# Lipids of greater omentum adipose tissue from adult female Small-tail Han sheep

The greater omentum is a visceral fat-laden fold hanging from the stomach. Here it was sampled from two-year-old female Small-tail Han sheep. Lipids were profiled by untargeted reversed-phase LC-MS in negative-ion mode, which shows free fatty acids and phospholipids rather than stored triglycerides.

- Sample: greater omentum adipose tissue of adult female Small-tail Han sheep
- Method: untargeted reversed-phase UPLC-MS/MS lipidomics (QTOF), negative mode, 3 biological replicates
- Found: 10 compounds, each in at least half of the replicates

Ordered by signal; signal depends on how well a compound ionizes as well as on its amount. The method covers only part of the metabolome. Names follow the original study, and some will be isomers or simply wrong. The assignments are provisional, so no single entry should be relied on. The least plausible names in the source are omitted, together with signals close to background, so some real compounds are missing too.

- Oleic acid
- PS 18:0_20:4
- PE P-18:0_22:6
- Stearic acid
- LPE 18:0
- PA 18:1_18:1
- Taurine
- 9,10-DiHOME
- PE P-18:0/22:4
- Palmitic acid

Oleic acid leads. Stearic acid ranks about level with a stearoyl-arachidonoyl phosphatidylserine and a DHA-containing ethanolamine plasmalogen, in keeping with the saturated character of ruminant fat, which arises from microbial biohydrogenation in the rumen.